# Polar metabolites in MLL-AF9 mouse leukemia cells sorted from bone marrow of vehicle-treated C57BL/6J mice

MLL-AF9 is a fusion oncogene that drives an aggressive acute myeloid leukemia in mice. GFP-labelled MLL-AF9 leukemia cells were transplanted into C57BL/6J mice. Once the disease was established, the mice received only the vehicle used as a control for chemotherapy. Viable GFP-positive leukemia cells were then sorted from bone marrow, and their polar metabolites were extracted and profiled by hydrophilic-interaction LC-MS.

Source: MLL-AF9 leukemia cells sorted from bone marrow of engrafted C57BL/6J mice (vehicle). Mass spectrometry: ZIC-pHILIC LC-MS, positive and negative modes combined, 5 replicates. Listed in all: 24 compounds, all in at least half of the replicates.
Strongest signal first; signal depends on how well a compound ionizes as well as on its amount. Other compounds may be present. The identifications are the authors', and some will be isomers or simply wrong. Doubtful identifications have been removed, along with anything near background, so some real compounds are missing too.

Lactic acid
Betaine
Carnitine
Taurine
Creatine
Choline
Glutamic acid
CAR 2:0
Proline
Phosphocholine
Hydroxybutyric acid
Glycerophosphocholine
Succinic acid
Aspartic acid
Glutamine
CAR 3:0
Malic acid
Threonine
Citric acid
Uridine
Phosphoenolpyruvic acid
ATP
Hydroxyglutaric acid
AMP

The most intense signals include lactic acid, the osmolytes betaine and taurine, and carnitine and acetylcarnitine, alongside creatine and choline compounds. Nucleotides such as ATP and AMP rank low. The cells passed through dissociation, red-cell lysis and cell sorting before extraction, which can shift labile metabolites.